Hydrophilic metabolites in leaves of cultivated tomato Solanum lycopersicum LA4024

Leaves of cultivated tomato, Solanum lycopersicum LA4024, were frozen, stripped of their glandular trichomes by brushing under liquid nitrogen, then freeze-dried and extracted. The aqueous phase was profiled by ion-pair reversed-phase liquid chromatography with negative-mode mass spectrometry, targeting organic acids, sugar phosphates, nucleotides and cofactors.

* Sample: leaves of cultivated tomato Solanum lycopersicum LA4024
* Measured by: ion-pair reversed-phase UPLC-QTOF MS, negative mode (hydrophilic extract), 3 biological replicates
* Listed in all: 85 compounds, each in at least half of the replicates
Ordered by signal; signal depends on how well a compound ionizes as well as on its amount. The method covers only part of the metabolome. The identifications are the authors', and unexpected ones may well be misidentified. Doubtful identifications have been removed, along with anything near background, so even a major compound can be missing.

* Citric acid
* Malic acid
* Fructose 6-phosphate
* Ascorbic acid
* Quinic acid
* UDP-glucose
* Glutathione
* ATP
* UTP
* Glucose 6-phosphate
* 2-Phosphoglyceric acid
* ADP
* Aspartic acid
* Fructose 1,6-bisphosphate
* Glutathione disulfide
* Glutamic acid
* UDP
* Sedoheptulose 7-phosphate
* NADPH
* UDP-N-acetylglucosamine
* S-Adenosylhomocysteine
* GTP
* Inosine
* NADP+
* Glycerol 3-phosphate
* GDP
* Cytidine
* 2-Oxoglutaric acid
* UMP
* Sedoheptulose 1,7-bisphosphate
* ADP-glucose
* CTP
* Acetyl-CoA
* FAD
* Leucine
* Shikimic acid
* 4-(Cytidine 5'-diphospho)-2-C-methylerythritol
* NAD+
* Xylulose 5-phosphate
* 1-Deoxyxylulose 5-phosphate
* 2-C-Methylerythritol 4-phosphate
* cis-Aconitic acid
* Erythrose 4-phosphate
* FMN
* 6-Phosphogluconic acid
* AMP
* CDP
* PRPP
* Pantothenic acid
* Tryptophan
* Glyceraldehyde 3-phosphate
* Lactic acid
* Threonine
* Dihydroxyacetone phosphate
* Ribose 5-phosphate
* GMP
* Dimethylallyl pyrophosphate
* Allantoin
* Proline
* CMP
* Xanthosine 5'-monophosphate
* NADH
* Uridine
* Coenzyme A
* Methionine
* Succinic acid
* 3-Dehydroshikimic acid
* ADP-ribose
* Oxaloacetic acid
* Valine
* 4-CDP-2-C-methyl-D-erythritol 2-phosphate
* 2-C-Methyl-D-erythritol 2,4-cyclodiphosphate
* Guanosine
* IMP
* CDP-choline
* Dihydroorotic acid
* Uracil
* HMG-CoA
* Guanine
* 3-Hydroxybutyryl-CoA
* GABA
* 1-Hydroxy-2-methyl-2-butenyl 4-diphosphate | detected in 2 of 3
* Glyceric acid
* Methylmalonyl-CoA
* Succinyl-CoA

Ascorbic acid sits among the top compounds next to citric and malic acid, hexose phosphates and UDP-glucose, and reduced glutathione exceeds its disulfide. The tissue is trichome-depleted leaf.